## Metabolites detected in yak liver under a high-concentrate diet, positive-ion LC-MS/MS

Yaks (Bos grunniens) were fed a high-concentrate (grain-rich) diet, with or without supplementation with the probiotic bacterium Enterococcus faecalis JM263, and their livers were sampled and snap-frozen. Metabolites were extracted in cold methanol–water and identified by untargeted liquid chromatography–tandem mass spectrometry in positive ion mode. This page lists compounds found in the pooled set of both groups.

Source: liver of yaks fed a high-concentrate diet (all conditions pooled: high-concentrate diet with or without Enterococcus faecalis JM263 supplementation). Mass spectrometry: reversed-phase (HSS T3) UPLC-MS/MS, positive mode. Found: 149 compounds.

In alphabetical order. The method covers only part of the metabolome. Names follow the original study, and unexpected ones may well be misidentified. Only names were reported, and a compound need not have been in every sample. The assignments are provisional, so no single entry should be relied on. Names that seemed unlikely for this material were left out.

• (4E,15Z)-Bilirubin
• 1-Methylguanosine
• 1-Methylhistamine
• 2-Aminobutyric acid
• 3-Methylglutarylcarnitine
• 5'-Methylthioadenosine
• 5-Methyltetrahydrofolic acid
• ADMA
• Ala-Arg
• Ala-Ile
• Ala-Lys
• Ala-Phe
• Anserine
• Arginine
• Asparagine
• Aspartic acid
• Betaine
• Biliverdin
• CAR 12:0
• CAR 14:0
• CAR 18:0
• CAR 18:1
• CAR 2:0
• CAR 3:0
• CAR 3:0;DC
• CAR 4:0
• CAR 4:0;OH
• CAR 5:0
• CAR 5:0;OH
• CAR 6:0
• CAR 6:0;DC
• CAR 8:0
• Carnitine
• Carnosine
• Choline
• Citrulline
• Cys-Gly
• Cysteine
• Cysteine-glutathione disulfide
• Cystine
• Deoxycytidine
• Ergothioneine
• FMN
• gamma-Glu-Ala
• gamma-Glu-Cys
• gamma-Glu-Glu
• gamma-Glu-Gly
• gamma-Glu-Leu
• gamma-Glu-Phe
• gamma-Glu-Trp
• gamma-Glu-Val
• Glutamic acid
• Glutarylcarnitine
• Glutathione
• Glutathione disulfide
• Gly-Leu
• Gly-Pro
• Glycerol
• Glycerophosphocholine
• Glycocholic acid
• GMP
• Guanidoacetic acid
• Guanosine
• Hippuric acid
• Histidine
• Hypotaurine
• Inosine
• Kynurenine
• LPC 14:0
• LPC 16:0
• LPC 16:1
• LPC 17:0
• LPC 18:0
• LPC 18:1
• LPC 18:2
• LPC 18:3
• LPC 20:2
• LPC 20:4
• LPC 20:5
• LPC 22:4
• LPC 22:5
• LPC 22:6
• LPC O-16:0
• LPE 16:1
• LPE 18:1
• LPE 20:4
• LPE 22:5
• LPE 22:6
• Lysine
• Methionine
• Methionine sulfoxide
• N-Acetylaspartic acid
• N-Acetylglucosamine
• N-Acetylglutamic acid
• N-Acetyllysine
• N6,N6,N6-Trimethyllysine
• NADH
• NADP+
• Ophthalmic acid
• Ornithine
• Palmitoylethanolamide
• PC 18:1_22:5
• Phenylalanine
• Phosphate
• Phosphocholine
• Pro-Thr
• Pro-Tyr
• Proline
• Putrescine
• Pyridoxine
• Riboflavin
• S-Adenosylhomocysteine
• Ser-Ala
• Ser-Arg
• Ser-His
• Ser-Leu
• Ser-Lys
• Ser-Phe
• Ser-Tyr
• Spermidine
• Sphingosine
• Taurochenodeoxycholic acid
• Thiamine
• Thr-Glu
• Thr-His
• Thr-Ile
• Thr-Lys
• Thr-Phe
• Thr-Tyr
• Trimethylamine N-oxide
• Trp-Ala
• Trp-Asn
• Trp-His
• Trp-Pro
• Trp-Thr
• Tryptophan
• Tyr-Ala
• Tyr-Gly
• Tyrosine
• Uracil
• Uric acid
• Val-Gln
• Val-Glu
• Val-Gly
• Val-Leu
• Val-Met
• Val-Tyr
• Val-Val
• Xanthosine

Acylcarnitines from short to long chain are well represented, consistent with the liver's role in fatty acid oxidation, alongside many lysophosphatidylcholines. Glutathione, its disulfide and a series of gamma-glutamyl dipeptides together with ophthalmic acid reflect the glutathione cycle. Heme breakdown products biliverdin and bilirubin, and the dietary antioxidant ergothioneine, were also detected.